== Intracellular metabolites of mixed Candida albicans and Staphylococcus aureus biofilms in fetal bovine serum ==

Candida albicans SC5314 and Staphylococcus aureus Newman were grown together for 24 hours as a mixed biofilm on coverslips in 50% fetal bovine serum. The two pathogens associate closely in mixed infections, with the bacteria attaching to fungal hyphae. The cells were recovered by sonication, extracted with chloroform, methanol and water, silylated and analysed by GC-Orbitrap mass spectrometry against authentic standards.

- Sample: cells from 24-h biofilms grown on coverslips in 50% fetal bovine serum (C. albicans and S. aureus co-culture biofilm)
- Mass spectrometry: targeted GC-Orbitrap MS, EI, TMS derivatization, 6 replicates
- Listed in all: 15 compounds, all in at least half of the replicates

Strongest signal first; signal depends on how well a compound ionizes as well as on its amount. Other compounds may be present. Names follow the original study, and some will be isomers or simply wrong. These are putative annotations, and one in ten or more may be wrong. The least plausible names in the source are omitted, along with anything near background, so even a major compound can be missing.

- Glycine
- Stearic acid
- Palmitic acid
- Glutamic acid
- myo-Inositol
- Aspartic acid
- Isoleucine
- Sorbitol
- Serine
- Lactic acid
- Fructose
- Succinic acid
- Homoserine
- Inositol 1-phosphate
- Xylitol

The extract mixes material from both species, so no compound can be assigned to one organism. Glycine, free stearic and palmitic acids, glutamate and myo-inositol are the most prominent signals.